**Metabolites in mouse oral squamous cell carcinoma tumours, positive-mode LC-MS**

Tissue from oral squamous cell carcinoma tumours grown in mice was extracted with methanol and profiled by untargeted reverse-phase LC-MS in positive ion mode. The tumours come from the control group of a study asking whether salivary components from oral cancer patients influence tumour growth, and these animals received no saliva.

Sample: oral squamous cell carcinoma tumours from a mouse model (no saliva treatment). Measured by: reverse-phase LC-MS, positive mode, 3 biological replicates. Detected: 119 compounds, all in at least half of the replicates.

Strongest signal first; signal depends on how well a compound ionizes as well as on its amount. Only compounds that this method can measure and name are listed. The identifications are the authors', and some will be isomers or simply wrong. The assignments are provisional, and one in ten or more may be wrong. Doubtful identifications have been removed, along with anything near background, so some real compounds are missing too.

  Creatine
  Proline
  Nicotinamide
  Hypoxanthine
  LPC 16:0
  Valine
  Creatinine
  Choline
  CAR 2:0
  LPC 18:1
  LPC 18:2
  LPC 22:6
  Carnitine
  LPC 18:0
  CAR 16:0
  LPC 20:4
  Spermidine
  LPE 22:6
  CAR 5:0
  Pantothenic acid
  CAR 18:1
  LPC O-18:1
  Leu-Pro
  CAR 18:0
  LPC O-16:0
  Pipecolic acid
  CAR 18:2
  Glutamic acid
  LPE 20:4
  Lysine
  Inosine
  Glutathione disulfide
  LPC P-16:0
  CAR 4:0
  LPE 18:1
  Xanthine
  CAR 3:0
  LPE P-16:0
  Ergothioneine
  CAR 16:0;OH
  CAR 16:1
  LPC 22:5
  CAR 18:1;OH
  LPE 16:0
  LPE 18:2
  Thymine
  3-Hydroxybutyrylcarnitine
  LPE 18:0
  LPC 20:3
  Adenine
  Gly-Pro
  Arginine
  LPC 22:4
  Sphinganine
  Glycerophosphocholine
  LPE 22:5
  Taurine
  LPE 22:4
  Phosphocholine
  3-Hydroxyisovalerylcarnitine
  CAR 6:0
  gamma-Glu-Leu
  Guanosine
  LPE O-18:1
  Ala-Pro
  LPI 20:4
  LPC O-18:0
  gamma-Glu-Val
  Sphingosine
  S-Lactoylglutathione
  Gly-Phe
  N1-Methyl-2-pyridone-5-carboxamide
  LPE 16:1
  LPS 18:1
  Pseudouridine
  LPC 20:5
  1-Methyladenosine
  CAR 14:2
  Biliverdin
  Xanthosine
  Phosphoethanolamine
  CAR 10:0
  Adenosine
  Kynurenine
  LPE 20:3
  CAR 12:1
  CAR 8:0
  N1-Acetylspermidine
  Riboflavin
  LPE O-16:0
  CAR 10:1
  Deoxycytidine
  UDP-N-acetylglucosamine
  N-Acetylgalactosamine
  Leu-Val
  N2,N2-Dimethylguanosine
  Indole-3-propionic acid
  N-Acetylneuraminic acid
  S-Adenosylhomocysteine
  Glu-Gly
  Stearoyl ethanolamide
  dCMP
  LPI 18:1
  Thymidine
  Docosahexaenoic acid
  FMN
  gamma-Glu-Cys
  LPE 14:0
  Ophthalmic acid
  Palmitoleoyl ethanolamide
  Ala-Leu
  Val-Phe
  Glycerophosphoethanolamine
  Pantetheine
  Protoporphyrin IX
  gamma-Glu-Tyr
  Ala-Tyr
  Phe-Phe
  Taurocholic acid

Creatine, proline and nicotinamide are the strongest signals. The list also holds a broad series of acylcarnitines, from acetylcarnitine to long-chain and hydroxylated species, alongside many lysophosphatidylcholines and lysophosphatidylethanolamines. Tumour tissue contains blood, so some circulating metabolites may come partly from it.